== Clenbuterol versus regular water in mouse quadriceps muscle 30 minutes after a glucose bolus ==

Male C57BL/6NTac mice drank water containing clenbuterol, a selective β2-adrenergic receptor agonist, or plain water for five days. After an overnight fast they were injected with glucose, and the quadriceps muscle was freeze-clamped 30 minutes later for untargeted metabolite profiling. Chronic β2-adrenergic stimulation shifts skeletal muscle towards glucose use and is known to promote muscle growth.

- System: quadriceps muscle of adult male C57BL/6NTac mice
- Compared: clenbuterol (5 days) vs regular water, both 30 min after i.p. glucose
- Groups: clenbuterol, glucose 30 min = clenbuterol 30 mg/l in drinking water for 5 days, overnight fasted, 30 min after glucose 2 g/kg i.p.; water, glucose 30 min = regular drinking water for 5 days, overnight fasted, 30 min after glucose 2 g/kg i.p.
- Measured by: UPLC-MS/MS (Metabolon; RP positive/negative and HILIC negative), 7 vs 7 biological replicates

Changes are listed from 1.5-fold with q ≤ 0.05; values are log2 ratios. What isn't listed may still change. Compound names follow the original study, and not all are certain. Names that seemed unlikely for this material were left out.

Of 595 compounds tested, 1 was higher and none lower in “clenbuterol, glucose 30 min” than in “water, glucose 30 min”.

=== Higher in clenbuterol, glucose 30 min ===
- Spermidine [+1.4, 7/7 agree, q=0.02]

Spermidine differs clearly between the groups and is higher after clenbuterol. Polyamine synthesis is associated with growth of skeletal muscle, which β2-agonists such as clenbuterol promote. The same overall shift is seen in clenbuterol-treated muscle in the fasted state and 60 minutes after glucose, so it does not appear to depend on this time point.